**gamma-Tocotrienol**

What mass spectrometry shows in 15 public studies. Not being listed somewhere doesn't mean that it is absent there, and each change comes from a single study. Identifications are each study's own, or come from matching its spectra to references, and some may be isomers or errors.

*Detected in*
* feces (Homo sapiens)  4 studies
* cecal contents (Mus musculus)  2 studies
* grain (Oryza sativa)  2 studies
* feces (Felis catus)  1 study
* colostrum (Homo sapiens)  1 study
* breast milk (Homo sapiens)  1 study
* patient-derived xenograft tumor (Homo sapiens with Mus musculus)  1 study
* epididymal white adipose tissue (Mus musculus)  1 study
* feces (Mus musculus)  1 study
* cecal content (Rattus norvegicus)  1 study
* blood serum (Rattus norvegicus)  1 study

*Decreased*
* antibiotic treatment vs untreated, in feces of female C57BL/6J mice: 2.1x (n=8)